## Cyclo(Gly-Phe)

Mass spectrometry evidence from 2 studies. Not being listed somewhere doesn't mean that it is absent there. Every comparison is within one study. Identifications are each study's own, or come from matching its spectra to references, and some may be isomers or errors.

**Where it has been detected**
- cultured cells (Streptomyces virginiae) [1 study]

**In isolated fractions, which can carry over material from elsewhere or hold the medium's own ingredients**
- cultured cells, culture medium (Enterococcus faecalis) [1 study]
- cultured cells, culture medium (Morganella morganii) [1 study]
- cultured cells, culture medium (Providencia stuartii) [1 study]
- cultured cells, culture medium (Staphylococcus aureus) [1 study]